# ADP-ribose

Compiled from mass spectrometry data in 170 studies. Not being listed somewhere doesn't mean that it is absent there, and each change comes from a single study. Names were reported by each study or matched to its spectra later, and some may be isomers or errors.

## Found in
• liver (Mus musculus)  22 studies
• brain (Mus musculus)  7 studies
• heart (Mus musculus)  4 studies
• gastrocnemius muscle (Mus musculus)  3 studies
• longissimus dorsi muscle (Ovis aries)  3 studies
• head (Drosophila melanogaster)  2 studies
• A549 cells (Homo sapiens)  2 studies
• bone marrow-derived dendritic cells (Mus musculus)  2 studies
• feces (Mus musculus)  2 studies
• hippocampus (Mus musculus)  2 studies
• tumor-associated macrophages (Mus musculus)  2 studies
• colon (Mus musculus)  2 studies
• skeletal muscle (Mus musculus)  2 studies
• blood serum (Mus musculus)  2 studies
• cerebral cortex (Mus musculus)  2 studies
• liver (Oncorhynchus mykiss)  2 studies
• liver (Rattus norvegicus)  2 studies
• cultured cells (Saccharomyces cerevisiae)  2 studies
• cultured cells (Staphylococcus aureus)  2 studies
• biceps femoris muscle (Sus scrofa)  2 studies
• cultured cells (Acidithiobacillus ferrooxidans)  1 study
• salivary gland (Aedes aegypti)  1 study
• hindgut (Apis mellifera)  1 study
• liver (Aquarana catesbeiana)  1 study
• fruiting body (Auricularia heimuer)  1 study
• leaf (Avena sativa)  1 study
• liver (Bos taurus)  1 study
• rumen epithelium (Bos taurus)  1 study
• skeletal muscle (Capra hircus)  1 study
• uterus (Capra hircus)  1 study
• cultured cells (Chlorella)  1 study
• oocytes (Crassostrea gigas)  1 study
• CHO cells (Cricetulus griseus)  1 study
• intestinal contents (Cyprinus carpio)  1 study
• muscle (Drosophila melanogaster)  1 study
• brain (Eleutheronema tetradactylum)  1 study
• liver (Eleutheronema tetradactylum)  1 study
• cultured cells (Enterococcus faecalis)  1 study
• epidermis (Epinephelus fuscoguttatus x Epinephelus lanceolatus)  1 study
• cultured cells (Escherichia coli)  1 study
• cultured cells (Euglena gracilis)  1 study
• mycelium (Fusarium oxysporum)  1 study
• breast muscle (Gallus gallus)  1 study
• cecum (Gallus gallus)  1 study
• liver (Gallus gallus)  1 study
• subcutaneous adipose tissue (Gallus gallus domesticus)  1 study
• mycelium (Glomerella cingulata)  1 study
• SiHa cells (Homo sapiens)  1 study
• liver (Homo sapiens)  1 study
• HONE-1 cells (Homo sapiens)  1 study
• T47D cells (Homo sapiens)  1 study
• myometrium (Homo sapiens)  1 study
• HAP1 cells (Homo sapiens)  1 study
• colorectal tumor (Homo sapiens)  1 study
• vaginal secretion (Homo sapiens)  1 study
• HCT116 cells (Homo sapiens)  1 study
• H1792 cells (Homo sapiens)  1 study
• HK-2 cells (Homo sapiens)  1 study
• engineered heart tissue (Homo sapiens)  1 study
• diabetic foot ulcer (Homo sapiens with Staphylococcus aureus)  1 study
• AGS cells (Homo sapiens)  1 study
• left atrial appendage (Homo sapiens)  1 study
• SK-OV-3 cells (Homo sapiens)  1 study
• platelets (Homo sapiens)  1 study
• A549 cells (Homo sapiens with Alphainfluenzavirus influenzae)  1 study
• pluripotent stem cells (Homo sapiens)  1 study
• definitive endoderm (Homo sapiens)  1 study
• biliary organoids (Homo sapiens)  1 study
• Hep3B cells (Homo sapiens)  1 study
• podocytes (Homo sapiens)  1 study
• A2780/DDP cells (Homo sapiens)  1 study
• H1975 cells (Homo sapiens)  1 study
• B cells (Homo sapiens with Human gammaherpesvirus 4)  1 study
• HEK293T cells (Homo sapiens)  1 study
• patient-derived xenograft tumor (Homo sapiens with Mus musculus)  1 study
• breast tumor (Homo sapiens)  1 study
• MCF-7 cells (Homo sapiens)  1 study
• MDA-MB-231 cells (Homo sapiens)  1 study
• activated T cells (Homo sapiens)  1 study
• glioblastoma xenograft (Homo sapiens with Mus musculus)  1 study
• H9 embryonic stem cells (Homo sapiens)  1 study
• colorectum (Homo sapiens)  1 study
• 786-O cells (Homo sapiens)  1 study
• pancreas (Homo sapiens)  1 study
• Panc 10.05 cells (Homo sapiens)  1 study
• HepG2 cells (Homo sapiens)  1 study
• ISE6 cells (Ixodes scapularis)  1 study
• ISE6 cells (Ixodes scapularis with Anaplasma phagocytophilum)  1 study
• ISE6 cells (Ixodes scapularis with Borrelia burgdorferi)  1 study
• ISE6 cells (Ixodes scapularis with Rickettsia buchneri)  1 study
• cultured cells (Klebsiella pneumoniae)  1 study
• cultured cells (Komagataella phaffii)  1 study
• anterior insular cortex (Macaca fascicularis)  1 study
• parietal cortex (Macaca fascicularis)  1 study
• primary visual cortex (Macaca fascicularis)  1 study
• colon (Macaca fascicularis)  1 study
• chondrocytes (Mus musculus)  1 study
• sperm (Mus musculus)  1 study
• femur (Mus musculus)  1 study
• heart left ventricle (Mus musculus)  1 study
• hepatocellular carcinoma (Mus musculus)  1 study
• medial prefrontal cortex (Mus musculus)  1 study
• 4T1 tumor (Mus musculus)  1 study
• lung (Mus musculus)  1 study
• liver tumor (Mus musculus)  1 study
• proximal tubular epithelial cells (Mus musculus)  1 study
• blood plasma (Mus musculus)  1 study
• J2 macrophages (Mus musculus)  1 study
• J2 macrophages (Mus musculus with Cowpox virus)  1 study
• cecal contents (Mus musculus)  1 study
• stomach (Mus musculus)  1 study
• lens (Mus musculus)  1 study
• visceral white adipose tissue (Mus musculus)  1 study
• bone marrow-derived macrophages (Mus musculus)  1 study
• prostate (Mus musculus)  1 study
• quadriceps muscle (Mus musculus)  1 study
• entorhinal cortex (Mus musculus)  1 study
• primary visual cortex (Mus musculus)  1 study
• embryonic fibroblasts (Mus musculus)  1 study
• macrophages (Mus musculus)  1 study
• striatum (Mus musculus)  1 study
• bone marrow stromal cells (Mus musculus)  1 study
• bone marrow monocytes (Mus musculus)  1 study
• mycelium (Penicillium italicum)  1 study
• cultured cells (Prochlorococcus marinus)  1 study
• cultured cells (Pseudomonas aeruginosa)  1 study
• esophagus (Rattus norvegicus)  1 study
• myocardium (Rattus norvegicus)  1 study
• left ventricle (Rattus norvegicus)  1 study
• INS-1 cells (Rattus norvegicus)  1 study
• leaf (Solanum habrochaites)  1 study
• glandular trichome (Solanum habrochaites)  1 study
• leaf (Solanum lycopersicum)  1 study
• glandular trichome (Solanum lycopersicum)  1 study
• cultured cells (Streptococcus pneumoniae)  1 study
• cultured cells (Streptomyces coelicolor)  1 study
• longissimus dorsi muscle (Sus scrofa)  1 study
• heart (Sus scrofa)  1 study
• cultured cells (Synechococcus sp.)  1 study
• larva (Thitarodes xiaojinensis with Ophiocordyceps sinensis)  1 study
• fruiting body (Tremella fuciformis)  1 study
• cultured cells (Yarrowia lipolytica)  1 study
• cultured cells (microbial community)  1 study
• enrichment culture (microbial community)  1 study
• supragingival dental plaque (microbial community with Homo sapiens)  1 study

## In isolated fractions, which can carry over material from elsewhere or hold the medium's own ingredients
• cultured cells, culture medium (Bacillus subtilis)  1 study
• cultured cells, culture medium (Enterococcus faecium)  1 study
• cultured cells, culture medium (Limosilactobacillus fermentum)  1 study

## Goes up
• Newcastle disease virus infection (MOI 3, 24 h) vs mock [human A549 lung carcinoma cells]: 1.5× (n=5)
• 10 mM lactic acid vs control medium (12 days) [human T cells expanded in culture from peripheral blood mononuclear cells after anti-CD3/CD28 activation]: 8.6× (n=4)
• nano-granulated zoledronate (24 h) vs PBS [bone marrow-derived dendritic cells differentiated with GM-CSF from C57BL/6 mice]: 5.8× (n=5)
• broth after Fusobacterium mortiferum growth vs uninoculated broth [brain heart infusion broth culture medium of Fusobacterium mortiferum ATCC 25557]: 31× (n=4)
• definitive endoderm vs pluripotent stem cells, wild type [definitive endoderm cells differentiated from human pluripotent stem cells vs human pluripotent stem cells]: 4.9× (n=8)
• PVC vs corn straw as sole carbon source [bacterial pellets of a PVC-degrading consortium enriched from plateau pika gut microbiota]: 3.4× (n=6)
• ERRα knockout vs wild type [hearts of 15-week-old male FVB mice]: 5× (n=8)
• ErbB2 knock-in plus ERRα knockout vs wild type [hearts of 15-week-old male FVB mice]: 13× (n=8)
• ErbB2 knock-in plus ERRα knockout vs ErbB2 knock-in alone [hearts of 15-week-old male FVB mice]: 8.1× (n=8)
• PDAC tumor vs non-tumor pancreatic tissue [pancreatic tissue from patients with pancreatic ductal adenocarcinoma]: 1.6× (n=33)

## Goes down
• manganese stress vs untreated [Streptococcus pneumoniae D39 cells grown in chemically defined medium]: 5× (n=6)
• myocardial ischemia-reperfusion (infarct border zone) vs sham [left ventricular myocardium of male C57BL/6J mice]: 1.7× (n=8)
• heat stress (39 °C, 10 h/day, 7 days) vs normal temperature, both with saline gavage [liver of 8-week-old Kunming mice]: 3.8× (n=3)
• high-fat diet vs standard diet, NQO1 transgenic [liver of adult male C57BL/6J mice]: 2× (n=5)
• oral nicotinamide riboside vs equimolar nicotinic acid, averaged over a 0.25-12 h time course [liver of male C57BL/6J mice]: 2.8× (n=22)
• Hi-MYC vs wild type, both on high-fat diet [dorsolateral prostate lobes of 24-week-old FVB mice]: 1.9× (n=6)